Title: Metabolites in subcutaneous 4T1 mammary tumours of saline-treated BALB/c mice (HILIC LC-MS, positive ion mode)

This profile comes from 4T1 tumours, a syngeneic mouse model of triple-negative breast cancer. The cells were grown subcutaneously in female BALB/c mice, and the animals received daily normal saline for 14 days as the control group of a study testing Trichosanthes kirilowii formula granules. Tumours were removed 12 hours after the final dose, extracted with methanol/acetonitrile and analysed by hydrophilic-interaction LC-MS in positive ion mode.

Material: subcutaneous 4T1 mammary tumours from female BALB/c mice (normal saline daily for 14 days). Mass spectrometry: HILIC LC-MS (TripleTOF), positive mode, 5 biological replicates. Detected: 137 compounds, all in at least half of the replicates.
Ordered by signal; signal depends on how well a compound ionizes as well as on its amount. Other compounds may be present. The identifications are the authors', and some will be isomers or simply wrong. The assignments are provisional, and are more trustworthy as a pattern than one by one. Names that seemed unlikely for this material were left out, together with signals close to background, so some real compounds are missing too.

* Nicotinamide
* Glycerophosphocholine
* Hypoxanthine
* Carnitine
* LPC 18:0
* LPC 16:0
* PC 16:0_18:2
* Creatine
* Betaine
* SM 34:1;O2
* PC 18:1_18:1
* Histidine
* LPC O-16:0
* CAR 18:0
* PC 16:0_22:6
* LPC 18:2
* 5'-Methylthioadenosine
* LPC 18:1
* 3-Hydroxybutyrylcarnitine
* CAR 16:0
* Anserine
* PC 14:0_16:0
* Adenosine
* PC O-16:0/20:4
* Phenylalanine
* CAR 5:0
* gamma-Glu-Glu
* Arginine
* Leucine
* 3-Methylhistidine
* CAR 18:1
* Creatinine
* Cholesterol
* LPE 16:0
* Glycerophosphoethanolamine
* Thiamine
* Proline
* Pro-Leu
* MG 16:0
* S-Adenosylmethionine
* Pro-Hyp
* Urea
* LPC O-18:0
* Methionine
* Lysine
* LPC 14:0
* LPE 18:1
* Pro-Glu
* CAR 3:0
* N6,N6,N6-Trimethyllysine
* Pro-Pro
* CAR 2:0
* N1-Methyl-2-pyridone-5-carboxamide
* Choline
* Threonine
* Pantothenic acid
* Phosphoethanolamine
* CAR 14:0
* DG 16:0_18:1
* CAR 18:2
* Pro-Asp
* MG 18:2
* CAR 4:0
* SM 18:1;O2/18:1
* Sphingosine
* 7-Methylguanosine
* CMP
* Tyrosine
* Phosphocreatine
* Stearoyl ethanolamide
* S-Adenosylhomocysteine
* Glutathione
* Deoxycytidine
* N-Monomethylarginine
* Palmitoylethanolamide
* Guanine
* CDP-choline
* SM 18:1;O2/18:0
* 1-Methyladenosine
* N2,N2-Dimethylguanosine
* CAR 6:0
* PS 18:1_18:1
* Pro-Asn
* PE 16:0_22:6
* Pro-Gln
* Glycerophosphoric acid
* Valine
* Pro-Ala
* Pro-Arg
* 4-Guanidinobutanoic acid
* Asparagine
* Fructose 1,6-bisphosphate
* Allantoin
* N-Acetylaspartylglutamic acid
* 2-Aminoadipic acid
* Methionine sulfoxide
* 1-Methylhistidine
* Leu-Glu
* Riboflavin
* Dihydroxyacetone phosphate
* Glycine
* CAR 12:0
* Protoporphyrin IX
* Ribulose 5-phosphate
* Glu-Ala
* Ophthalmic acid
* Leu-Pro
* Guanidoacetic acid
* Kynurenine
* GMP
* Ser-Asp
* Leu-Val
* NAD+
* gamma-Glu-Val
* Val-Arg
* Hypotaurine
* Val-Pro
* Glucosamine 6-phosphate
* Pro-His
* CAR 8:0
* Ala-Lys
* Val-Asp
* GDP
* Val-Val
* Val-Gln
* CAR 10:0
* Tyr-Gly
* Lauric acid
* Thr-His
* Ala-Gln
* UDP
* ADP-ribose
* UDP-galactose
* Deoxyadenosine
* LPA 16:0
* S1P d18:1
* ADP

The strongest signals come from nicotinamide, glycerophosphocholine, hypoxanthine and carnitine, together with lysophosphatidylcholines and phosphatidylcholines. Creatine, betaine and a series of acylcarnitines are also prominent. Signal intensity depends on how readily each compound ionizes, so ranks across chemical classes are only a rough guide to amount.